Title: Coniferyl alcohol

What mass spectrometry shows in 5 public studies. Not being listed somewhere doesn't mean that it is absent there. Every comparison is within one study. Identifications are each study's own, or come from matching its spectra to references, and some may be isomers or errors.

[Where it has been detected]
* leaf (Chimonobambusa quadrangularis)  1 study
* leaf (Ginkgo biloba)  1 study
* leaf (Knautia arvensis)  1 study
* fine root (Knautia arvensis)  1 study
* fine root (Lotus corniculatus)  1 study
* leaf (Medicago x varia)  1 study
* leaf (Osmanthus fragrans)  1 study
* leaf (Populus deltoides)  1 study
* phloem (Populus deltoides)  1 study